**PE O-18:0_18:2**

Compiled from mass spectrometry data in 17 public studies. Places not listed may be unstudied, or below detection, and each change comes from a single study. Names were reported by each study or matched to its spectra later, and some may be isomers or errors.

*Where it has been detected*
- heart (Mus musculus): 4 studies
- blood serum (Homo sapiens): 2 studies
- blood serum (Mus musculus): 2 studies
- colorectal tumor (Homo sapiens): 1 study
- blood plasma (Homo sapiens): 1 study
- urine (Homo sapiens): 1 study
- breast cancer cell lines (Homo sapiens): 1 study
- colon (Mus musculus): 1 study
- C2C12 cells (Mus musculus): 1 study
- kidney (Mus musculus): 1 study

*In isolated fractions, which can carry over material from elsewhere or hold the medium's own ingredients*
- flight muscle, mitochondria (Drosophila melanogaster): 1 study

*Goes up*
- fatal vs asymptomatic COVID-19 — serum of adult COVID-19 patients without major comorbidities — 2.5× (n=16)

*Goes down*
- traumatic ONFH stage I/II vs healthy controls — blood plasma of adult humans — 2× (n=13)